== DGDG 18:1_18:3 ==

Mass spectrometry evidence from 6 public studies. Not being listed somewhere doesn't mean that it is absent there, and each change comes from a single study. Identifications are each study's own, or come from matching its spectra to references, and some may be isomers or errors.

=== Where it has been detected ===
- shoot (Arabidopsis thaliana)	1 study
- rumen fluid (Bos taurus)	1 study
- leaf (Camellia sinensis)	1 study
- shoot (Lavandula angustifolia)	1 study
- flower bud (Malus domestica)	1 study
- leaf (Zea mays)	1 study

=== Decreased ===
- lactating cows vs growing heifers, normal period — rumen fluid of lactating Holstein cows vs rumen fluid of Holstein growing heifers — 2.3× (n=6)
- 100 ng/ml tunicamycin vs 0.01% DMSO mock, ire1a ire1b double mutant — shoots of 14-day-old Arabidopsis thaliana seedlings grown in vitro — 1.7× (n=6)
- ire1a ire1b double mutant vs wild type, both on 100 ng/ml tunicamycin — shoots of 14-day-old Arabidopsis thaliana seedlings grown in vitro — 1.6× (n=6)